## 21-Hydroxypregnenolone disulfate

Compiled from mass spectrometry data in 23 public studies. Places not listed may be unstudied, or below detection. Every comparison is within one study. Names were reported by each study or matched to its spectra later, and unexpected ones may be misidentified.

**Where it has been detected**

* blood plasma (Homo sapiens)	14 studies
* blood serum (Homo sapiens)	6 studies
* urine (Homo sapiens)	3 studies
* feces (Homo sapiens)	2 studies
* meconium (Homo sapiens)	1 study

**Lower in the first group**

* estrogen-only hormone therapy vs no hormone use — serum of postmenopausal women — 1.6-fold (n=332)
* second vs first sampling time point (about 3 weeks later) — flash-frozen stool of human infants admitted to neonatal intensive care — 5.6-fold (n=16)